== Negative-mode metabolite profile of mock-infected mouse testis ==

Whole testes were taken from mice that were mock-infected as controls in a study of how Zika virus affects testosterone production and sperm formation. Tissue extracts were analysed by reverse-phase LC-MS/MS in negative ion mode, which favours acidic molecules such as free fatty acids, lysophospholipids, organic acids and sugar phosphates.

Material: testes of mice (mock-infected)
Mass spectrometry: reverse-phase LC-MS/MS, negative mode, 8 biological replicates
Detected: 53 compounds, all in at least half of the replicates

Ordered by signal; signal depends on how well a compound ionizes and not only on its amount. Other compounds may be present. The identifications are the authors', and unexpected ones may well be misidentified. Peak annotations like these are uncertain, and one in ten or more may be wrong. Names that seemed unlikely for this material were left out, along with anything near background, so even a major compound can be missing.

1. Arachidonic acid
2. Docosahexaenoic acid
3. Ascorbic acid [found in 7 of 8]
4. LPC 13:0 or LPE 16:0
5. Taurine
6. LPE 18:1
7. Linoleic acid
8. LPE 20:4
9. FA 24:5 [found in 7 of 8]
10. LPE 18:0
11. UDP-glucose or UDP-galactose
12. Adrenic acid [found in 6 of 8]
13. LPI 20:4
14. FA 20:3
15. UDP-N-acetylglucosamine
16. Sedoheptulose 7-phosphate [found in 7 of 8]
17. LPS 16:0
18. Hexose phosphate
19. gamma-Glu-Glu [found in 6 of 8]
20. Tryptophan [found in 7 of 8]
21. Uridine [found in 6 of 8]
22. Phosphoethanolamine
23. FA 24:6 or Docosahexaenoic acid ethyl ester [found in 7 of 8]
24. Glycerol 2-phosphate or Glycerol 1-phosphate or Glycerol 3-phosphate [found in 6 of 8]
25. Aspartic acid
26. Citric acid
27. alpha-Linolenic acid or gamma-Linolenic acid [found in 6 of 8]
28. Pantothenic acid
29. Threonine [found in 7 of 8]
30. LPE P-18:0 [found in 6 of 8]
31. LPE 18:2
32. Heptadecanoic acid
33. LPE 16:1
34. FA 20:1
35. 9-HODE
36. Uric acid [found in 5 of 8]
37. 13-HODE
38. Pyrophosphate [found in 7 of 8]
39. Behenic acid
40. LPC 20:3
41. Lysine [found in 7 of 8]
42. FA 26:6 [found in 6 of 8]
43. LPI 18:2
44. Histidine [found in 6 of 8]
45. ADP or dGDP
46. LPC 14:0 or LPE 17:0
47. Malic acid
48. N-Acetylglutamic acid [found in 5 of 8]
49. 3-Hydroxy-3-methylglutaric acid [found in 6 of 8]
50. FMN [found in 6 of 8]
51. 2-Phosphoglyceric acid or 3-Phosphoglyceric acid
52. LPS 18:2
53. Phytanic acid or Arachidic acid

Free polyunsaturated fatty acids lead the list, with arachidonic acid and docosahexaenoic acid highest. The very-long-chain polyunsaturated acids FA 24:5 and FA 26:6, which are typical of germ-cell membranes, are also present. Signal intensity depends on how readily each compound ionizes, so ranks compare compounds only roughly.